Title: Metabolites in serum from healthy adults (positive-mode LC-MS)

Serum from healthy adult volunteers, recruited as age- and sex-matched controls for a study of early sepsis, was profiled by untargeted reverse-phase liquid chromatography–mass spectrometry in positive ionization mode. This mode favours basic and readily protonated compounds, such as carnitines, amino acids and sphingoid bases like sphinganine, a precursor in ceramide synthesis.

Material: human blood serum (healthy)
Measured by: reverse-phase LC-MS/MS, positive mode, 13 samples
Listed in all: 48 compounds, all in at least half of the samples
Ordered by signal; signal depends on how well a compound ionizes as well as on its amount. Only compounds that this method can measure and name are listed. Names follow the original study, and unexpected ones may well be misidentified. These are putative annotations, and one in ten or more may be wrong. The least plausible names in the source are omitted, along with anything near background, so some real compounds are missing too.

Carnitine; Leucine; Tryptophan; Methionine; Valine; Glycerophosphocholine; CAR 4:0; Uric acid; CAR 8:0; Sphinganine; Theophylline; Phenylacetylglutamine; Arginine; Methionine sulfoxide; LPC 16:0; Kynurenine; Creatinine.
4-Pyridoxic acid; ADMA; 1-Methylhistidine; Nicotinamide; Dimethylglycine; 4-Hydroxyproline; Pantothenic acid; Caffeine; 4-Acetamidobutanoic acid; Cortisol; Retinol; Indolelactic acid; Citrulline; Pipecolic acid; 5'-Methylthioadenosine; 1-Methyladenosine; Kynurenic acid.
CAR 3:0; Xanthine; Indole-3-acetic acid; 7-Methylguanine; N6-Acetyllysine; Nicotinic acid; N1-Acetylspermidine; Nicotinuric acid; gamma-Glu-Ala; CAR 2:0; CAR 10:0; Hydrocinnamic acid; 1-Methylnicotinamide; Taurocholic acid.

Free carnitine and short- and medium-chain acylcarnitines sit near the top alongside essential amino acids, reflecting fatty acid transport and protein turnover in the circulation. Caffeine and its metabolite theophylline point to coffee or tea intake. Intensities depend strongly on ionization efficiency, so the ordering does not reflect concentrations.